## Named semi-polar metabolites in type VI glandular trichomes of wild tomato Solanum habrochaites LA1777

Type VI glandular trichomes of the wild tomato Solanum habrochaites LA1777 were brushed off frozen leaves, sieved, freeze-dried and extracted, and the organic phase was analysed by reversed-phase liquid chromatography with high-resolution mass spectrometry. This accession's trichomes are known for sesquiterpenes derived from bergamotene and santalene.

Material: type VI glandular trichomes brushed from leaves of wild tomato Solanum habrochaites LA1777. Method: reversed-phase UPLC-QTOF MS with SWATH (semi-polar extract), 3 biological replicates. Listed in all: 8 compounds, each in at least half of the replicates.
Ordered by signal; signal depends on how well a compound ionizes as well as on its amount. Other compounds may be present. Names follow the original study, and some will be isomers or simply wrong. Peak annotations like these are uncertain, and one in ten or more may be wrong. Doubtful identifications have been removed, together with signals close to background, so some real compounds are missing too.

- endo-beta-Bergamoten-12-oic acid
- Linoleic acid
- Myristic acid
- Linolenic acid
- Palmitic acid
- Stearic acid
- FA 16:2
- Oleic acid

The sesquiterpene acid endo-beta-bergamoten-12-oic acid dominates, followed by free fatty acids including the polyunsaturated linoleic and linolenic acid.